CAR 9:0

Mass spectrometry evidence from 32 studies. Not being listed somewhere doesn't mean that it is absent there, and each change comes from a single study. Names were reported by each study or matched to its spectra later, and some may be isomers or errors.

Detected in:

blood plasma (Homo sapiens) [12 studies]
blood serum (Homo sapiens) [6 studies]
urine (Homo sapiens) [3 studies]
blood serum (Mus musculus) [2 studies]
gastrocnemius muscle (Mus musculus) [2 studies]
blood (Homo sapiens) [1 study]
skin (Homo sapiens) [1 study]
patient-derived xenograft tumor (Homo sapiens with Mus musculus) [1 study]
glioblastoma xenograft (Homo sapiens with Mus musculus) [1 study]
colon (Macaca fascicularis) [1 study]
skeletal muscle (Mus musculus) [1 study]
placenta (Mus musculus) [1 study]
fetal serum (Mus musculus) [1 study]
quadriceps muscle (Mus musculus) [1 study]
brain (Mus musculus) [1 study]
striatum (Mus musculus) [1 study]
liver (Mus musculus) [1 study]

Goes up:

liver of C57BL/6 mice; postnatal day 56 vs postnatal day 21, vehicle-treated: 1.8× (n=6)